# LPA 20:4

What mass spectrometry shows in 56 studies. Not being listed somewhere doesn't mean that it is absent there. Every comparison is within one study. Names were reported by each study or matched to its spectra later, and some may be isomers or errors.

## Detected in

- blood serum (Mus musculus): 12 studies
- blood serum (Homo sapiens): 9 studies
- blood plasma (Homo sapiens): 8 studies
- liver (Mus musculus): 3 studies
- heart (Mus musculus): 3 studies
- blood plasma (Mus musculus): 2 studies
- blood serum (Rattus norvegicus): 2 studies
- blood serum (Sus scrofa): 2 studies
- hepatopancreas (Eriocheir sinensis): 1 study
- 786-O xenograft tumor (Homo sapiens with Mus musculus): 1 study
- oral squamous cell carcinoma (Mus musculus): 1 study
- gastrocnemius muscle (Mus musculus): 1 study
- heart left ventricle (Mus musculus): 1 study
- colon (Mus musculus): 1 study
- hepatocellular carcinoma (Mus musculus): 1 study
- medial prefrontal cortex (Mus musculus): 1 study
- skin (Mus musculus): 1 study
- inner ear (Mus musculus): 1 study
- prostate (Mus musculus): 1 study
- placenta (Mus musculus): 1 study
- brown adipose tissue (Mus musculus): 1 study
- colonic contents (Ovis aries): 1 study
- liver (Rattus norvegicus): 1 study
- liver (Sus scrofa): 1 study

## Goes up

- high-fat diet vs control diet, both wild type — blood serum of 24-week-old FVB mice — 2.2× (n=6)

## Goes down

- transplant recipients at acute GvHD onset vs healthy sibling donors — EDTA blood plasma of adults — 1.6× (n=12)
- ERRα knockout vs wild type — hearts of 15-week-old male FVB mice — 1.9× (n=8)
- myocardial ischemia-reperfusion (infarct border zone) vs sham — left ventricular myocardium of male C57BL/6J mice — 1.7× (n=8)
- Hi-MYC vs wild type, both on high-fat diet — dorsolateral prostate lobes of 24-week-old FVB mice — 1.8× (n=6)